## Metabolites in female inflorescences of diploid Cannabis sativa (hemp DMG265), positive-ion LC-MS

Female flowers were collected from clonally propagated diploid plants of the hemp variety DMG265, a CBD-type medicinal cultivar that served as the progenitor for colchicine-induced autotetraploids. Three inflorescences per plant were pooled, dried at low heat, milled and extracted in methanol. The extract was profiled by reverse-phase liquid chromatography with tandem mass spectrometry in positive-ion mode, which favours basic and neutral compounds such as amino acids, cannabinoids and many lipids.

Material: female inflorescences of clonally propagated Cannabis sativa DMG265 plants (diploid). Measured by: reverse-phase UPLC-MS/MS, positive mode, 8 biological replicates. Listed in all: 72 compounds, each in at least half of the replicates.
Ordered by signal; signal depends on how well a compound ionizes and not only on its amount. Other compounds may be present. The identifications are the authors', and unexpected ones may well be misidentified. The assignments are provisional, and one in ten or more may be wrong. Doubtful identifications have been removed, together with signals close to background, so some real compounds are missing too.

Choline
Cannabidiol
Vitexin
SPB 16:0;O2
Isoleucine
Proline
Guanosine
9-OxoODE
12-OPDA
Abscisic acid
Pantothenic acid
LPC 16:0
MG 18:3
Valine
Orientin
Glutathione disulfide
Phosphocholine
Pipecolic acid
Uracil
LPC 18:2
Isoquercitrin
Caryophyllene oxide
LPE 16:0
MG 16:0
Cytidine
Allantoin
Asp-Gln
Ser-Tyr
gamma-Glu-Val
Histidine
LPC 18:1
Nicotinamide
Val-Leu
Riboflavin
Ser-Ile
LPE 18:2
Asp-Asp
N-cis-Feruloyltyramine
DG 18:3_18:3
gamma-Glu-Leu
N2-Acetylornithine
Asp-Thr
Jasmonic acid
Sucrose
LPC 18:3
Shikimic acid
Val-Ile
Asp-Asn
Oleic acid
9-HODE
Ser-Phe
Glutamic acid
Thr-Phe
Gly-Ile
Xanthine
Ala-Val
Asp-Trp
Pyridoxine
Asn-Val
Ascorbic acid
LPE 18:1
N-Acetylglutamic acid
Asp-Ile
Epicatechin
Asn-Ile
Gln-Leu
LPG 18:3
Coniferyl aldehyde
Pheophorbide A
Glu-Tyr
Naringenin
Gly-Tyr [seen in 7 of 8]

Cannabidiol, the main cannabinoid of this CBD-type variety, is among the strongest signals, next to choline. The list also contains apigenin and luteolin C-glycosides (vitexin, orientin), jasmonate pathway oxylipins (12-OPDA, jasmonic acid), abscisic acid, amino acids and many dipeptides. Intensities in positive mode depend strongly on how well each compound ionizes, so they are not a guide to relative amounts.